Metabolites in IFN-γ-primed mouse bone marrow-derived macrophages with and without LPS (HILIC, positive ion mode)

Macrophages were derived from the bone marrow of male C57BL/6 mice and primed overnight with interferon-γ. Some were then exposed for six hours to E. coli lipopolysaccharide (LPS), a bacterial cell-wall component that activates Toll-like receptor 4, while the interferon stayed in the medium. Polar metabolites were measured by untargeted hydrophilic-interaction LC-MS.

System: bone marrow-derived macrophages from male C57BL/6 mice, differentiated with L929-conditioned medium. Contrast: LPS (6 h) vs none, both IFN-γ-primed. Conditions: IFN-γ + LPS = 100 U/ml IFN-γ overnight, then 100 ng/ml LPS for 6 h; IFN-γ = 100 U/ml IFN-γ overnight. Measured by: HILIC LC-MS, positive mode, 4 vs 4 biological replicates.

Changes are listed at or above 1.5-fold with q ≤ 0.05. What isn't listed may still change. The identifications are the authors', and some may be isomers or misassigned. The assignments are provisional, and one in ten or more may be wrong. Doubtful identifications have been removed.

Of 64 compounds compared, 3 were higher and 2 lower in “IFN-γ + LPS” than in “IFN-γ”.

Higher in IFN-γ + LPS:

| molecule | factor |
| --- | --- |
| Citrulline | 3.6x |
| CAR 4:0 | 1.8x |
| NADH | 1.7x |

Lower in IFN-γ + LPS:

| molecule | factor |
| --- | --- |
| Guanine | 3.2x |
| CAR 16:0 | 1.7x |

Citrulline is the clearest increase. Inducible nitric oxide synthase, strongly expressed when interferon-γ and LPS act together, produces citrulline as a by-product of making nitric oxide from arginine. Short- and long-chain acylcarnitines move in opposite directions: butyrylcarnitine (CAR 4:0) rises and palmitoylcarnitine (CAR 16:0) falls.